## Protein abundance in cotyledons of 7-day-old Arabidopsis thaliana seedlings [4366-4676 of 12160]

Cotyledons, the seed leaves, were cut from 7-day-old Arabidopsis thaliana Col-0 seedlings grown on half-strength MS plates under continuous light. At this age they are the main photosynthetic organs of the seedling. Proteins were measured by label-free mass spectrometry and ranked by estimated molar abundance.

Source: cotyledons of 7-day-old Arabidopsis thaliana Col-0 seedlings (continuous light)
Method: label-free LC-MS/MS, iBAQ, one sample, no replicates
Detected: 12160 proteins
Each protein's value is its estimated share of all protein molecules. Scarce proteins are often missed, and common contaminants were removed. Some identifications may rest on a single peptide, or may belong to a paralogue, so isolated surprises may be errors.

| Rank | Symbol | Description | Amount (ppm) |
| --- | --- | --- | --- |
| 4366 | CML10 | Calmodulin-like protein 10 | 11 |
| 4367 | At5g16150 | Plastidic glucose transporter 4 | 11 |
| 4368 | At5g13360 | Auxin-responsive GH3 family protein | 11 |
| 4369 | RAD23B | Ubiquitin receptor RAD23b | 11 |
| 4370 | At4g01870 | TolB protein-like protein | 11 |
| 4371 | TIC22L | Protein TIC 22-like, chloroplastic | 11 |
| 4372 | At5g60460 | Protein transport protein Sec61 subunit beta | 11 |
| 4373 | ADS3 | Palmitoyl-monogalactosyldiacylglycerol delta-7 desaturase, chloroplastic | 11 |
| 4374 | At5g49980 | Transport inhibitor response 1-like protein | 11 |
| 4375 | At3g19950 | E3 ubiquitin-protein ligase RING1-like | 11 |
| 4376 | At3g21215 | RRM domain-containing protein | 11 |
| 4377 | AT5G44000 | GST C-terminal domain-containing protein | 11 |
| 4378 | CYP81K1 |  | 11 |
| 4379 | MSR1 | Protein MANNAN SYNTHESIS-RELATED 1 | 11 |
| 4380 | At3g20800 | Cell differentiation protein RCD1 homolog | 11 |
| 4381 | HGL1 |  | 11 |
| 4382 | FLA16 | Fasciclin-like arabinogalactan protein 16 | 11 |
| 4383 | P58IPK | DnaJ protein P58IPK homolog | 11 |
| 4384 | At1g16790 | At1g16790 | 11 |
| 4385 | UGT79B2 | UDP-glycosyltransferase 79B2 | 11 |
| 4386 | SETH3 | Probable arabinose 5-phosphate isomerase | 11 |
| 4387 | At1g10580 | Pre-mRNA-processing factor 17 | 11 |
| 4388 | RBG4 | Glycine-rich RNA-binding protein 4, mitochondrial | 11 |
| 4389 | SLAH2 | S-type anion channel SLAH2 | 11 |
| 4390 | At1g56423 | Uncharacterized protein | 11 |
| 4391 | EMB2759 |  | 11 |
| 4392 | PAP18 | Purple acid phosphatase 18 | 11 |
| 4393 | IMP1B | Mitochondrial ATP-independent inner membrane protease subunit 2 | 11 |
| 4394 | At1g01920 | SET domain-containing protein | 11 |
| 4395 | At3g21300 | Uncharacterized protein At3g21300 | 11 |
| 4396 | At1g15370 | Coatomer subunit zeta | 11 |
| 4397 | At5g67610 | Transmembrane protein (DUF2215) | 11 |
| 4398 | SKIP | SNW/SKI-interacting protein | 11 |
| 4399 | At2g04690 | Pyridoxamine 5'-phosphate oxidase family protein | 11 |
| 4400 | ETFQO | Electron transfer flavoprotein-ubiquinone oxidoreductase, mitochondrial | 11 |
| 4401 | RNC1 | Ribonuclease III domain-containing protein RNC1, chloroplastic | 11 |
| 4402 | DAPB2 | 4-hydroxy-tetrahydrodipicolinate reductase 2, chloroplastic | 11 |
| 4403 | GDPD5 | Glycerophosphodiester phosphodiesterase GDPD5 | 11 |
| 4404 | NUA | Nuclear-pore anchor | 11 |
| 4405 | At4g01790 | At4g01790 | 11 |
| 4406 | MSI2 | WD-40 repeat-containing protein MSI2 | 11 |
| 4407 | At3g07810 | Putative RNA-binding protein | 11 |
| 4408 | At5g59730 | Exocyst subunit Exo70 family protein | 11 |
| 4409 | At1g69020 | Prolyl endopeptidase | 11 |
| 4410 | At4g10440 | Probable methyltransferase PMT17 | 11 |
| 4411 | GAUT7 | Probable galacturonosyltransferase 7 | 11 |
| 4412 | CTF2B |  | 11 |
| 4413 | At4g31490 | Coatomer subunit beta-2 | 11 |
| 4414 | SVR1 | Putative ribosomal large subunit pseudouridine synthase SVR1, chloroplastic | 11 |
| 4415 | At4g17085 | Membrane lipoprotein | 11 |
| 4416 | SCAMP4 | Secretory carrier-associated membrane protein 4 | 11 |
| 4417 | At3g26380 | Alpha-galactosidase | 11 |
| 4418 | GTL1 | Trihelix transcription factor GTL1 | 11 |
| 4419 | BT1 | Adenine nucleotide transporter BT1, chloroplastic/mitochondrial | 11 |
| 4420 | CKS2 | Cyclin-dependent kinases regulatory subunit 2 | 11 |
| 4421 | At3g63000 | NPL4-like protein 1 | 11 |
| 4422 | At1g14310 | F14L17.7 protein | 11 |
| 4423 | HSP90-4 | Heat shock protein 90-4 | 11 |
| 4424 | CRYD | Cryptochrome DASH, chloroplastic/mitochondrial | 11 |
| 4425 | CSLB3 | Cellulose synthase-like protein B3 | 11 |
| 4426 | UGT84A2 | UDP-glycosyltransferase 84A2 | 11 |
| 4427 | At1g13570 | F-box/FBD/LRR-repeat protein At1g13570 | 11 |
| 4428 | At1g53760 | (thale cress) hypothetical protein | 11 |
| 4429 | RFNR2 | Ferredoxin--NADP reductase, root isozyme 2, chloroplastic | 10 |
| 4430 | RPL13AD | Large ribosomal subunit protein uL13w | 10 |
| 4431 | At5g20160 | H/ACA ribonucleoprotein complex subunit 2 | 10 |
| 4432 | At4g02480 | Uncharacterized protein At4g02480 | 10 |
| 4433 | RGTB1 | Geranylgeranyl transferase type-2 subunit beta 1 | 10 |
| 4434 | At5g42250 | Alcohol dehydrogenase-like 7 | 10 |
| 4435 | PME67 | Probable pectinesterase 67 | 10 |
| 4436 | At4g16510 | YbaK/aminoacyl-tRNA synthetase-associated domain-containing protein | 10 |
| 4437 | At3g51130 | PHAF1 protein At3g51130 | 10 |
| 4438 | MFDX1 | Adrenodoxin-like protein 1, mitochondrial | 10 |
| 4439 | PVA41 | Vesicle-associated protein 4-1 | 10 |
| 4440 | CERK1 | Chitin elicitor receptor kinase 1 | 10 |
| 4441 | PAH1 | Phosphatidate phosphatase PAH1 | 10 |
| 4442 | PHOX4 | Protein PHOX4 | 10 |
| 4443 | BGAL3 | Beta-galactosidase 3 | 10 |
| 4444 | FER | Receptor-like protein kinase FERONIA | 10 |
| 4445 | AT3G51610 |  | 10 |
| 4446 | At5g06770 | Zinc finger CCCH domain-containing protein 52 | 10 |
| 4447 | SQS1 | Squalene synthase 1 | 10 |
| 4448 | AMC1 | Metacaspase-1 | 10 |
| 4449 | PFD1 | Prefoldin subunit 1 | 10 |
| 4450 | CML49 | Probable calcium-binding protein CML49 | 10 |
| 4451 | UGT73B4 | UDP-glycosyltransferase 73B4 | 10 |
| 4452 | ALDH22A1 | Aldehyde dehydrogenase 22A1 | 10 |
| 4453 | PP2A3 | Serine/threonine-protein phosphatase PP2A-3 catalytic subunit | 10 |
| 4454 | At5g57100 | Nucleotide-sugar uncharacterized transporter 1 | 10 |
| 4455 | NRPB1 | DNA-directed RNA polymerase II subunit RPB1 | 10 |
| 4456 | TTM3 | Triphosphate tunnel metalloenzyme 3 | 10 |
| 4457 | TBL5 | Protein trichome birefringence-like 5 | 10 |
| 4458 | At1g02020 | Nitroreductase family protein | 10 |
| 4459 | At5g49215 | Pectin lyase-like superfamily protein | 10 |
| 4460 | SURF1 | Surfeit locus protein 1 | 10 |
| 4461 | KPHMT1 | 3-methyl-2-oxobutanoate hydroxymethyltransferase 1, mitochondrial | 10 |
| 4462 | At2g32450 | Uncharacterized TPR repeat-containing protein At2g32450 | 10 |
| 4463 | ACH2 | Acyl-CoA hydrolase 2 | 10 |
| 4464 | At4g37190 | Protein misato homolog 1 | 10 |
| 4465 | HGO | Homogentisate 1,2-dioxygenase | 10 |
| 4466 | At4g30620 | Nucleoid-associated protein At4g30620, chloroplastic | 10 |
| 4467 | At5g14720 | Uncharacterized protein At5g14720 | 10 |
| 4468 | CML42 | Calcium-binding protein CML42 | 10 |
| 4469 | FMOGS-OX3 | Flavin-containing monooxygenase FMO GS-OX3 | 10 |
| 4470 | At2g47850 | Zinc finger CCCH domain-containing protein 32 | 10 |
| 4471 | PYG7 | Tetratricopeptide repeat domain-containing protein PYG7, chloroplastic | 10 |
| 4472 | At1g07040 | 2-oxoadipate dioxygenase/decarboxylase, chloroplastic | 10 |
| 4473 | At1g63010 | SPX domain-containing membrane protein At1g63010 | 10 |
| 4474 | FTCD-L | Formiminotransferase cyclodeaminase-like protein | 10 |
| 4475 | LCMT1 | Leucine carboxyl methyltransferase 1 homolog | 10 |
| 4476 | At4g40042 | Signal peptidase complex subunit 1 | 10 |
| 4477 | AUX1 | Auxin transporter protein 1 | 10 |
| 4478 | At3g07180 | GPI transamidase component PIG-S-like protein | 10 |
| 4479 | OSCA1 | Hyperosmolality-gated Ca2+ permeable channel 1.1 | 10 |
| 4480 | AT3G09980 |  | 10 |
| 4481 | At1g06640 | 1-aminocyclopropane-1-carboxylate oxidase homolog 2 | 10 |
| 4482 | At5g37475 | Eukaryotic translation initiation factor 3 subunit J | 10 |
| 4483 | AT5G08580 |  | 10 |
| 4484 | At2g39630 | Nucleotide-diphospho-sugar transferases superfamily protein | 10 |
| 4485 | At1g64880 | S5 DRBM domain-containing protein | 10 |
| 4486 | At5g12410 | THUMP domain-containing protein | 10 |
| 4487 | At3g25640 | Protein MIZU-KUSSEI 1 | 10 |
| 4488 | At5g66590 | (thale cress) hypothetical protein | 10 |
| 4489 | At5g18800 | NADH dehydrogenase [ubiquinone] 1 alpha subcomplex subunit 8-B | 10 |
| 4490 | COG4 | Conserved oligomeric Golgi complex subunit 4 | 10 |
| 4491 | AGD2 | Probable aldo-keto reductase 2 | 10 |
| 4492 | COG7 | Conserved oligomeric Golgi complex subunit 7 | 10 |
| 4493 | At3g19900 | AT3G19900 protein | 10 |
| 4494 | AIG2C | Protein AIG2 C | 10 |
| 4495 | At4g13150 | Transmembrane protein | 10 |
| 4496 | At1g75210 | Cytosolic IMP-GMP specific 5-nucleotidase, putative | 10 |
| 4497 | At3g25805 | Transmembrane protein | 10 |
| 4498 | TNO1 | Trans-Golgi network-localized SYP41-interacting protein 1 | 10 |
| 4499 | COAD | Phosphopantetheine adenylyltransferase | 10 |
| 4500 | BCHC2 | BEACH domain-containing protein C2 | 10 |
| 4501 | At1g48460 | Uncharacterized protein | 10 |
| 4502 | CUL3A | Cullin-3A | 10 |
| 4503 | UGT89A2 | UDP-glycosyltransferase 89A2 | 10 |
| 4504 | GPX3 | Probable glutathione peroxidase 3, mitochondrial | 10 |
| 4505 | JAR1 | Jasmonoyl--L-amino acid synthetase JAR1 | 10 |
| 4506 | At5g38640 | Translation initiation factor eIF2B subunit delta | 10 |
| 4507 | JAC1 | J domain-containing protein required for chloroplast accumulation response 1 | 10 |
| 4508 | SEC23D | Protein transport protein SEC23 D | 10 |
| 4509 | TRS120 | Trafficking protein particle complex II-specific subunit 120 homolog | 10 |
| 4510 | AP5M | AP-5 complex subunit mu | 10 |
| 4511 | STP1 | Sugar transport protein 1 | 10 |
| 4512 | At2g46220 | NTF2-like domain-containing protein | 10 |
| 4513 | EXPA13 | Expansin-A13 | 10 |
| 4514 | B'GAMMA | Serine/threonine protein phosphatase 2A 59 kDa regulatory subunit B' gamma isoform | 10 |
| 4515 | At5g28740 | Uncharacterized protein | 10 |
| 4516 | At5g14460 | tRNA pseudouridine(55) synthase | 10 |
| 4517 | NRP2 | NAP1-related protein 2 | 10 |
| 4518 | At1g09500 | AT1G09500 protein | 10 |
| 4519 | PRORP1 | Proteinaceous RNase P 1, chloroplastic/mitochondrial | 10 |
| 4520 | At1g75560 | CCHC-type domain-containing protein | 10 |
| 4521 | SSL5 | Protein STRICTOSIDINE SYNTHASE-LIKE 5 | 10 |
| 4522 | PAI2 | N-(5'-phosphoribosyl)anthranilate isomerase 2, chloroplastic | 10 |
| 4523 | At5g57700 | Sialidase domain-containing protein | 10 |
| 4524 | MAF5 | Protein MADS AFFECTING FLOWERING 5 | 10 |
| 4525 | At2g19780 | Cell wall hydroxyproline-rich glycoprotein | 9.9 |
| 4526 | PLR3 | Probable pinoresinol-lariciresinol reductase 3 | 9.9 |
| 4527 | LRR-RLK | Probable leucine-rich repeat receptor-like serine/threonine-protein kinase At3g14840 | 9.9 |
| 4528 | At1g15060 | Alpha/beta hydrolase family protein | 9.9 |
| 4529 | At4g32285 | Probable clathrin assembly protein At4g32285 | 9.9 |
| 4530 | TGD4 | Protein TRIGALACTOSYLDIACYLGLYCEROL 4, chloroplastic | 9.9 |
| 4531 | At5g23400 | (thale cress) hypothetical protein | 9.9 |
| 4532 | NDF5 | Protein NDH-DEPENDENT CYCLIC ELECTRON FLOW 5 | 9.9 |
| 4533 | At1g65220 | W2 domain-containing protein | 9.9 |
| 4534 | At1g73090 | Uncharacterized protein At1g73090 | 9.9 |
| 4535 | At5g65950 | Uncharacterized protein At5g65950 | 9.9 |
| 4536 | XTH32 | Probable xyloglucan endotransglucosylase/hydrolase protein 32 | 9.9 |
| 4537 | VIII-1 | Myosin-1 | 9.9 |
| 4538 | At1g55890 | Small ribosomal subunit protein mS78 (rPPR3a) | 9.9 |
| 4539 | PME1 | Pectinesterase 1 | 9.9 |
| 4540 | PER66 | Peroxidase 66 | 9.9 |
| 4541 | MEE23 | Monolignol oxidoreductase AtBBE-like 15 | 9.9 |
| 4542 | CPN60B3 | Chaperonin 60 subunit beta 3, chloroplastic | 9.9 |
| 4543 | At1g43900 | Probable protein phosphatase 2C 11 | 9.9 |
| 4544 | PUX1 | Plant UBX domain-containing protein 1 | 9.9 |
| 4545 | BGAL4 | Beta-galactosidase 4 | 9.9 |
| 4546 | CBSDUFCH2 | DUF21 domain-containing protein At1g55930, chloroplastic | 9.8 |
| 4547 | At1g80930 | At1g80930/F23A5_23 | 9.8 |
| 4548 | TRX9 | Thioredoxin H9 | 9.8 |
| 4549 | RAD52-1 | DNA repair RAD52-like protein 1, mitochondrial | 9.8 |
| 4550 | At4g19150 | Ankyrin repeat family protein | 9.8 |
| 4551 | TPS8 | Probable alpha,alpha-trehalose-phosphate synthase [UDP-forming] 8 | 9.8 |
| 4552 | CLC-C | Chloride channel protein CLC-c | 9.8 |
| 4553 | SR45 | Serine/arginine-rich splicing factor SR45 | 9.8 |
| 4554 | CUL4 | Cullin-4 | 9.8 |
| 4555 | GPX8 | Probable glutathione peroxidase 8 | 9.8 |
| 4556 | SEC23A | Protein transport protein SEC23 A | 9.8 |
| 4557 | DBR1 | Lariat debranching enzyme | 9.8 |
| 4558 | At1g20680 | Transport/golgi organization-like protein (DUF833) | 9.8 |
| 4559 | SBT2.6 | Subtilisin-like protease SBT2.6 | 9.8 |
| 4560 | MNS3 | Mannosyl-oligosaccharide 1,2-alpha-mannosidase MNS3 | 9.8 |
| 4561 | CSU2 | Protein COP1 SUPPRESSOR 2 | 9.8 |
| 4562 | At1g50630 | Extracellular ligand-gated ion channel protein (DUF3537) | 9.8 |
| 4563 | PGPS1 | CDP-diacylglycerol--glycerol-3-phosphate 3-phosphatidyltransferase 1, chloroplastic/mitochondrial | 9.7 |
| 4564 | CALS9 | Callose synthase 9 | 9.7 |
| 4565 | DAD1 | Dolichyl-diphosphooligosaccharide--protein glycosyltransferase subunit DAD1 | 9.7 |
| 4566 | At1g50020 | F2J10.10 protein | 9.7 |
| 4567 | MAMYB | Transcription factor MAMYB | 9.7 |
| 4568 | At3g52390 | At3g52390 | 9.7 |
| 4569 | TOL2 | TOM1-like protein 2 | 9.7 |
| 4570 | At5g38360 | Uncharacterized protein At5g38360 | 9.7 |
| 4571 | At3g06410 | Zinc finger CCCH domain-containing protein 34 | 9.7 |
| 4572 | RH14 | DEAD-box ATP-dependent RNA helicase 14 | 9.7 |
| 4573 | ATRPC14 |  | 9.7 |
| 4574 | RH35 | DEAD-box ATP-dependent RNA helicase 35 | 9.7 |
| 4575 | At5g64270 | Nuclear protein-like | 9.7 |
| 4576 | At2g37400 | Uncharacterized protein | 9.7 |
| 4577 | FOLD1 | Bifunctional protein FolD 1, mitochondrial | 9.7 |
| 4578 | MO1 | Monooxygenase 1 | 9.7 |
| 4579 | At4g08350 | Putative transcription elongation factor SPT5 homolog 1 | 9.7 |
| 4580 | At1g60690 | Probable aldo-keto reductase 3 | 9.6 |
| 4581 | At1g59520 | (thale cress) hypothetical protein | 9.6 |
| 4582 | UMK2 | Probable UMP-CMP kinase 2 | 9.6 |
| 4583 | At1g66180 | Peptidase A1 domain-containing protein | 9.6 |
| 4584 | IP5P3 | Type IV inositol polyphosphate 5-phosphatase 3 | 9.6 |
| 4585 | RABG3D | Ras-related protein RABG3d | 9.6 |
| 4586 | TBL45 | Protein trichome birefringence-like 45 | 9.6 |
| 4587 | JAL41 | Jacalin-related lectin 41 | 9.6 |
| 4588 | PNSB3 | Photosynthetic NDH subunit of subcomplex B 3, chloroplastic | 9.6 |
| 4589 | Mge1 | GrpE protein homolog 1, mitochondrial | 9.6 |
| 4590 | AT5G16280 |  | 9.6 |
| 4591 | COX1 | Cytochrome c oxidase subunit 1 | 9.6 |
| 4592 | SAE2 | SUMO-activating enzyme subunit 2 | 9.6 |
| 4593 | MCM4 | DNA replication licensing factor MCM4 | 9.6 |
| 4594 | At3g62370 | AT3G62370 protein | 9.6 |
| 4595 | NHL12 | NDR1/HIN1-like protein 12 | 9.6 |
| 4596 | ZHD1 | Zinc-finger homeodomain protein 1 | 9.6 |
| 4597 | AIG2LB | AIG2-like protein B | 9.5 |
| 4598 | CYP71B12 | Cytochrome P450 71B12 | 9.5 |
| 4599 | GAUT13 | Probable galacturonosyltransferase 13 | 9.5 |
| 4600 | UGE2 | UDP-glucose 4-epimerase 2 | 9.5 |
| 4601 | DTX35 | Protein DETOXIFICATION 35 | 9.5 |
| 4602 | AT3G26780 |  | 9.5 |
| 4603 | KAS | 3-oxoacyl-[acyl-carrier-protein] synthase, mitochondrial | 9.5 |
| 4604 | At5g48335 | At5g48335 | 9.5 |
| 4605 | At2g16630 | Uncharacterized protein At2g16630 | 9.5 |
| 4606 | At1g68185 | Ubiquitin-like superfamily protein | 9.5 |
| 4607 | At1g09920 | TRAF-type domain-containing protein | 9.5 |
| 4608 | At4g27720 | Molybdate-anion transporter | 9.5 |
| 4609 | AT3G13180 |  | 9.5 |
| 4610 | TAA1 | L-tryptophan--pyruvate aminotransferase 1 | 9.5 |
| 4611 | At4g01290 | Uncharacterized protein At4g01290 | 9.5 |
| 4612 | DTX46 | Protein DETOXIFICATION 46, chloroplastic | 9.5 |
| 4613 | At2g37020 | Translin family protein | 9.5 |
| 4614 | At3g23530 | AT3g23510/MEE5_5 | 9.5 |
| 4615 | At2g20280 | Zinc finger CCCH domain-containing protein 21 | 9.5 |
| 4616 | At1g49975 | AT1G49975 protein | 9.5 |
| 4617 | ABCB27 | ABC transporter B family member 27 | 9.5 |
| 4618 | SCO2 | Protein disulfide-isomerase SCO2 | 9.5 |
| 4619 | U1A | U1 small nuclear ribonucleoprotein A | 9.5 |
| 4620 | GLO3 | Peroxisomal (S)-2-hydroxyacid oxidase GLO3 | 9.5 |
| 4621 | At1g77480 | Aspartic proteinase Asp1 | 9.5 |
| 4622 | SPS2 | Probable sucrose-phosphate synthase 2 | 9.5 |
| 4623 | TGH | G patch domain-containing protein TGH | 9.5 |
| 4624 | At1g62150 | Mitochondrial transcription termination factor family protein | 9.5 |
| 4625 | At4g01040 | Chitinase domain-containing protein 1 | 9.5 |
| 4626 | BHLH111 | Transcription factor bHLH111 | 9.4 |
| 4627 | At4g38890 | tRNA-dihydrouridine(47) synthase [NAD(P)(+)]-like | 9.4 |
| 4628 | MCTP6 | Multiple C2 domain and transmembrane region protein 6 | 9.4 |
| 4629 | RBG6 | Small ribosomal subunit protein mS86 | 9.4 |
| 4630 | At2g38000 | Chaperone protein dnaJ-like protein | 9.4 |
| 4631 | At1g24575 | Uncharacterized protein At1g24575 | 9.4 |
| 4632 | At1g18720 | At1g18720/F6A14_17 | 9.4 |
| 4633 | ZFWD2 | Zinc finger CCCH domain-containing protein 63 | 9.4 |
| 4634 | At3g50560 | AT3g50560/T20E23_160 | 9.4 |
| 4635 | CSN2 | COP9 signalosome complex subunit 2 | 9.4 |
| 4636 | PIPC | SMR domain-containing protein At5g58720 | 9.4 |
| 4637 | VPS41 | Vacuolar protein sorting-associated protein 41 homolog | 9.4 |
| 4638 | At4g35905 | Protein preY, mitochondrial | 9.4 |
| 4639 | At1g66070 | Eukaryotic translation initiation factor 3 subunit J | 9.4 |
| 4640 | At5g61220 | (thale cress) hypothetical protein | 9.4 |
| 4641 | BAK1 | BRASSINOSTEROID INSENSITIVE 1-associated receptor kinase 1 | 9.4 |
| 4642 | SUN1 | SUN domain-containing protein 1 | 9.4 |
| 4643 | At2g47380 | Probable cytochrome c oxidase subunit 5C-1 | 9.4 |
| 4644 | CYP72A15 | Cytochrome P450 72A15 | 9.4 |
| 4645 | PUX7 | Plant UBX domain-containing protein 7 | 9.4 |
| 4646 | UKL1 | Uridine/cytidine kinase UKL1, chloroplastic | 9.4 |
| 4647 | NPF2.11 | Protein NRT1/ PTR FAMILY 2.11 | 9.4 |
| 4648 | TMN4 | Transmembrane 9 superfamily member 4 | 9.3 |
| 4649 | At2g40980 | At2g40980 | 9.3 |
| 4650 | At3g07140 | GPI transamidase component Gpi16 subunit family protein | 9.3 |
| 4651 | PBB2 | Proteasome subunit beta type-7-B | 9.3 |
| 4652 | GB210 | Nuclear pore complex protein GP210 | 9.3 |
| 4653 | HERK1 | Receptor-like protein kinase HERK 1 | 9.3 |
| 4654 | At1g16870 | Small ribosomal subunit protein mS29 | 9.3 |
| 4655 | At1g75790 | Sks18 | 9.3 |
| 4656 | NAA20 | N-terminal acetyltransferase B complex catalytic subunit NAA20 | 9.3 |
| 4657 | At3g62080 | Uncharacterized protein At3g62080 | 9.3 |
| 4658 | COG3 | Conserved oligomeric Golgi complex subunit 3 | 9.3 |
| 4659 | TTM1 | Inorganic pyrophosphatase TTM1 | 9.3 |
| 4660 | GRV2 | DnaJ homolog subfamily C GRV2 | 9.3 |
| 4661 | At3g19240 | Dem protein | 9.3 |
| 4662 | SIA2 | Sialyltransferase-like protein 2 | 9.3 |
| 4663 | RPS2D | Small ribosomal subunit protein uS5w | 9.3 |
| 4664 | WAV2 | Alpha/beta hydrolase domain-containing protein WAV2 | 9.3 |
| 4665 | LST8-1 | Target of rapamycin complex subunit LST8-1 | 9.3 |
| 4666 | RH20 | DEAD-box ATP-dependent RNA helicase 20 | 9.2 |
| 4667 | CPK4 | Calcium-dependent protein kinase 4 | 9.2 |
| 4668 | UGT84A3 | UDP-glycosyltransferase 84A3 | 9.2 |
| 4669 | AHL14 | AT-hook motif nuclear-localized protein 14 | 9.2 |
| 4670 | RPS9C | Small ribosomal subunit protein uS4y | 9.2 |
| 4671 | At3g62810 | (thale cress) hypothetical protein | 9.2 |
| 4672 | At1g61670 | Lung seven transmembrane receptor family protein | 9.2 |
| 4673 | B'DELTA | Serine/threonine protein phosphatase 2A 55 kDa regulatory subunit B' delta isoform | 9.2 |
| 4674 | At1g02335 | Germin-like protein subfamily 2 member 2 | 9.2 |
| 4675 | At1g72690 | At1g72690 | 9.2 |
| 4676 | SMC3 | Structural maintenance of chromosomes protein 3 | 9.2 |